**Cardiac acylcarnitines in young wild-type mice on a high-fat diet versus chow**

Wild-type mice were fed standard chow or a high-fat diet up to 2 months of age. Heart ventricles were collected after a short fast and profiled with a targeted LC-MS/MS acylcarnitine panel. Acylcarnitines are the carnitine conjugates through which fatty acids enter mitochondria for oxidation.

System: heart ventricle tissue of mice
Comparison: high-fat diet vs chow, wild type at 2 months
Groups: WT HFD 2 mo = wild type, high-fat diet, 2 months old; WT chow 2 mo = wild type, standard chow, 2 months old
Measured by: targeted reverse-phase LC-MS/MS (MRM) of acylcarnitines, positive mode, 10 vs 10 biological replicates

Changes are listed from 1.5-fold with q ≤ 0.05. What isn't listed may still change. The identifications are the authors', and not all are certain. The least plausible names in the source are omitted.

Of 29 compounds tested, 4 were higher and 3 lower in “WT HFD 2 mo” than in “WT chow 2 mo”.

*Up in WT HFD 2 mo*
CAR 8:1: 20×; CAR 18:2: 5×; CAR 18:1: 2.8×; CAR 20:2: 2.1×.

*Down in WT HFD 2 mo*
CAR 18:0;OH: 1.9×; Hydroxyhexadecenoylcarnitine: 1.9×; CAR 16:0;OH: 1.8×.

Unsaturated acylcarnitines rise most, with octenoyl (C8:1) far above the rest, followed by linoleoyl (C18:2), oleoyl (C18:1) and eicosadienoyl (C20:2). This likely mirrors the fatty acid composition of the diet. Several hydroxylated long-chain species, which are intermediates of beta-oxidation, are lower.